## PC 14:0_20:4

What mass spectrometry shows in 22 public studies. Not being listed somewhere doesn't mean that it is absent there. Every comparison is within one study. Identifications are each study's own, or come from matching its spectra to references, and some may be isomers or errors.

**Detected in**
blood plasma (Homo sapiens) — 5 studies
blood serum (Homo sapiens) — 2 studies
liver (Mus musculus) — 2 studies
blood serum (Mus musculus) — 2 studies
uterus (Capra hircus) — 1 study
blood (Homo sapiens) — 1 study
Ramos cells (Homo sapiens) — 1 study
lung (Mus musculus) — 1 study
milk (Mus musculus) — 1 study
subcutaneous adipose tissue (Mus musculus) — 1 study
lens (Mus musculus) — 1 study
lens fiber cells (Mus musculus) — 1 study
epididymal white adipose tissue (Mus musculus) — 1 study
skeletal muscle (Mus musculus) — 1 study
visceral white adipose tissue (Mus musculus) — 1 study
embryonic stem cells (Mus musculus) — 1 study
testis (Mus musculus) — 1 study
alveolar macrophages (Mus musculus) — 1 study
blood serum (Rattus norvegicus) — 1 study
heart (Sus scrofa) — 1 study

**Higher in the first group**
high-fat diet vs standard diet, wild type — blood serum of adult male C57BL/6J mice — 12× (n=4)
high-fat diet vs standard diet, NQO1 transgenic — blood serum of adult male C57BL/6J mice — 9.4× (n=5)
high-fat diet vs standard diet, wild type — epididymal white adipose tissue of adult male C57BL/6J mice — 9.6× (n=5)
postnatal day 3 vs embryonic day 18 — lenses of wild-type C57BL/6J mice — 1.8× (n=4)
high-fat diet vs standard diet, wild type — liver of adult male C57BL/6J mice — 3.1× (n=5)
high-fat diet vs standard diet, NQO1 transgenic — liver of adult male C57BL/6J mice — 5.1× (n=5)
high-fat diet vs standard diet, wild type — skeletal muscle of adult male C57BL/6J mice — 7.1× (n=5)
high-fat diet vs standard diet, NQO1 transgenic — skeletal muscle of adult male C57BL/6J mice — 7.1× (n=5)
beinaglutide vs vehicle (7 weeks), both on a high-fat diet — abdominal subcutaneous adipose tissue of C57BL/6J mice — 4.3× (n=6)
high-fat diet vs standard diet, wild type — visceral white adipose tissue of adult male C57BL/6J mice — 8.2× (n=5)
high-fat diet vs standard diet, NQO1 transgenic — visceral white adipose tissue of adult male C57BL/6J mice — 7.5× (n=5)

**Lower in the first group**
transplant recipients at acute GVHD onset vs healthy sibling donors — human EDTA blood plasma from adults in HLA-identical sibling stem cell transplant pairs — 1.8× (n=26)